# Dimethyl trisulfide

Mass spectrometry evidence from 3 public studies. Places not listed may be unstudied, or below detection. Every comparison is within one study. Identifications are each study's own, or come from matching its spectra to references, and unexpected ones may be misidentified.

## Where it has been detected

• feces (Homo sapiens) [1 study]

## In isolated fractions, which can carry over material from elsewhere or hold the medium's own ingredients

• cultured cells, headspace volatiles (Klebsiella pneumoniae) [1 study]

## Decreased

• Debaryomyces hansenii omitted vs complete community, day 31 — model smear-ripened cheese made from pasteurized cow's milk with a defined yeast and bacterial community — 2.2x (n=3, technical repeats)